## Orotic acid (entries 1 to 166 of 332)

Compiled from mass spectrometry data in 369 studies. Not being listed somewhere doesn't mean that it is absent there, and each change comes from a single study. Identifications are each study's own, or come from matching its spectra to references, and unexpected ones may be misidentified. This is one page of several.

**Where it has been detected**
- feces (Mus musculus); 29 studies
- feces (Homo sapiens); 26 studies
- blood serum (Mus musculus); 25 studies
- blood plasma (Homo sapiens); 18 studies
- liver (Mus musculus); 15 studies
- urine (Homo sapiens); 10 studies
- cecal contents (Mus musculus); 9 studies
- blood serum (Homo sapiens); 8 studies
- colon contents (Mus musculus); 7 studies
- blood plasma (Mus musculus); 6 studies
- blood serum (Rattus norvegicus); 6 studies
- cecal contents (Gallus gallus); 5 studies
- blood plasma (Rattus norvegicus); 5 studies
- milk (Bos taurus); 4 studies
- heart (Mus musculus); 4 studies
- colon (Mus musculus); 4 studies
- cecal contents (Rattus norvegicus); 4 studies
- rumen fluid (Bos taurus); 3 studies
- head (Drosophila melanogaster); 3 studies
- cultured cells (Escherichia coli); 3 studies
- breast milk (Homo sapiens); 3 studies
- bone marrow-derived dendritic cells (Mus musculus); 3 studies
- intestinal contents (Mus musculus); 3 studies
- feces (Rattus norvegicus); 3 studies
- cultured cells (Saccharomyces cerevisiae); 3 studies
- blood serum (Sus scrofa); 3 studies
- feces (Bos taurus); 2 studies
- rumen fluid (Capra hircus); 2 studies
- saliva (Homo sapiens); 2 studies
- AGS cells (Homo sapiens); 2 studies
- THP-1 cells (Homo sapiens); 2 studies
- cultured cells (Komagataella phaffii); 2 studies
- intestinal contents (Larimichthys crocea); 2 studies
- lung (Mus musculus); 2 studies
- kidney (Mus musculus); 2 studies
- gastrocnemius muscle (Mus musculus); 2 studies
- cerebral cortex (Mus musculus); 2 studies
- quadriceps muscle (Mus musculus); 2 studies
- brain (Mus musculus); 2 studies
- liver (Oncorhynchus mykiss); 2 studies
- grain (Oryza sativa); 2 studies
- cultured cells (Staphylococcus aureus); 2 studies
- cultured cells (Streptococcus pneumoniae); 2 studies
- heart (Sus scrofa); 2 studies
- feces (Sus scrofa); 2 studies
- milk (Sus scrofa); 2 studies
- bloodstream form (Trypanosoma brucei); 2 studies
- whey (Acetobacter fabarum with Lactococcus lactis with Bos taurus); 1 study
- whey (Acetobacter ghanensis with Lactococcus lactis with Bos taurus); 1 study
- salivary gland (Aedes aegypti); 1 study
- milk (Ailuropoda melanoleuca); 1 study
- cultured cells (Alexandrium pacificum); 1 study
- leaf (Amaranthus caudatus); 1 study
- seed (Amaranthus caudatus); 1 study
- leaf (Amaranthus cruentus); 1 study
- seed (Amaranthus cruentus); 1 study
- leaf (Amaranthus hypochondriacus); 1 study
- seed (Amaranthus hypochondriacus); 1 study
- feces (Andrias davidianus); 1 study
- embryo (Anopheles gambiae); 1 study
- brain (Apis mellifera); 1 study
- hindgut (Apis mellifera); 1 study
- abdomen (Apis mellifera); 1 study
- leaf (Arabidopsis lyrata); 1 study
- leaf (Arabidopsis thaliana); 1 study
- leaf (Arabidopsis thaliana with Pseudomonas syringae); 1 study
- cell suspension culture (Arabidopsis thaliana); 1 study
- taproot (Beta vulgaris); 1 study
- whole larva (Bombyx mori); 1 study
- milk (Bos grunniens); 1 study
- rectal contents (Bos taurus); 1 study
- colostrum (Bos taurus); 1 study
- kefir (Bos taurus); 1 study
- mammary gland (Bos taurus); 1 study
- mesophyll cells (Brassica napus); 1 study
- guard cells (Brassica napus); 1 study
- milk (Bubalus bubalis); 1 study
- leaf (Camellia sinensis); 1 study
- cultured cells (Candida glabrata); 1 study
- inflorescence (Cannabis sativa); 1 study
- milk (Capra hircus); 1 study
- antler tip mesenchyme (Cervus nippon); 1 study
- cultured cells (Chaetoceros affinis); 1 study
- cultured cells (Comamonas testosteroni); 1 study
- root (Cucurbita pepo); 1 study
- mycelium (Cytospora chrysosperma); 1 study
- whole body (Drosophila melanogaster); 1 study
- muscle (Drosophila melanogaster); 1 study
- intestine (Eleutheronema tetradactylum); 1 study
- feces (Felis catus); 1 study
- intestinal contents (Gallus gallus); 1 study
- cecum (Gallus gallus); 1 study
- cultured cells (Gephyrocapsa oceanica); 1 study
- leaf (Ginkgo biloba); 1 study
- hemolymph (Glossina morsitans morsitans); 1 study
- leaf (Glycine max); 1 study
- seed (Glycine max); 1 study
- cultured cells (Hannaella zeae); 1 study
- cultured cells (Heterosigma akashiwo); 1 study
- HEK293 cells (Homo sapiens); 1 study
- liver (Homo sapiens); 1 study
- HCCLM3 cells (Homo sapiens); 1 study
- colorectal tumor (Homo sapiens); 1 study
- vaginal secretion (Homo sapiens); 1 study
- MDA-MB-231 cells (Homo sapiens); 1 study
- H1792 cells (Homo sapiens); 1 study
- colostrum (Homo sapiens); 1 study
- dried blood spot (Homo sapiens); 1 study
- colon (Homo sapiens); 1 study
- SK-OV-3 cells (Homo sapiens); 1 study
- seminal plasma (Homo sapiens); 1 study
- definitive endoderm (Homo sapiens); 1 study
- SH-SY5Y cells (Homo sapiens); 1 study
- AGS cells (Homo sapiens with Helicobacter pylori); 1 study
- AGS cells (Homo sapiens with Helicobacter pylori with Latilactobacillus sakei); 1 study
- A2780/DDP cells (Homo sapiens); 1 study
- bronchial epithelial lining fluid (Homo sapiens); 1 study
- nasal lavage fluid (Homo sapiens); 1 study
- sputum (Homo sapiens); 1 study
- Ramos cells (Homo sapiens); 1 study
- B cells (Homo sapiens with Human gammaherpesvirus 4); 1 study
- PC-3M cells (Homo sapiens); 1 study
- ciPTEC cells (Homo sapiens); 1 study
- skin (Homo sapiens); 1 study
- HEK293T cells (Homo sapiens); 1 study
- patient-derived xenograft tumor (Homo sapiens with Mus musculus); 1 study
- breast tumor (Homo sapiens); 1 study
- meconium (Homo sapiens); 1 study
- leukocytes (Homo sapiens); 1 study
- blood plasma (Homo sapiens with Trypanosoma brucei); 1 study
- MIA PaCa-2 cells (Homo sapiens); 1 study
- oropharynx (Homo sapiens); 1 study
- SCC13 cells (Homo sapiens); 1 study
- semen (Homo sapiens); 1 study
- MCF-7 cells (Homo sapiens); 1 study
- ciPTEC-14.4 cells (Homo sapiens); 1 study
- activated T cells (Homo sapiens); 1 study
- glioblastoma xenograft (Homo sapiens with Mus musculus); 1 study
- ascending aorta (Homo sapiens); 1 study
- colorectum (Homo sapiens); 1 study
- OVCAR-8 cells (Homo sapiens); 1 study
- 786-O cells (Homo sapiens); 1 study
- pancreas (Homo sapiens); 1 study
- cultured cells (Klebsiella pneumoniae); 1 study
- fermented milk (Lactococcus lactis with Bos taurus); 1 study
- whey (Lactococcus lactis with Bos taurus); 1 study
- shoot (Lotus burttii); 1 study
- shoot (Lotus corniculatus); 1 study
- shoot (Lotus filicaulis); 1 study
- shoot (Lotus japonicus); 1 study
- shoot (Lotus tenuis); 1 study
- shoot (Lotus uliginosus); 1 study
- seed (Medicago truncatula); 1 study
- intestinal contents (Micropterus salmoides); 1 study
- duodenal contents (Mus musculus); 1 study
- jejunal contents (Mus musculus); 1 study
- ileal contents (Mus musculus); 1 study
- sperm (Mus musculus); 1 study
- heart left ventricle (Mus musculus); 1 study
- feces (Mus musculus with Rhizopus microsporus); 1 study
- hepatocellular carcinoma (Mus musculus); 1 study
- jejunum (Mus musculus); 1 study
- feces (Mus musculus with Limosilactobacillus fermentum); 1 study
- 4T1 tumor (Mus musculus); 1 study
- MSIE cells (Mus musculus); 1 study
- intestine (Mus musculus); 1 study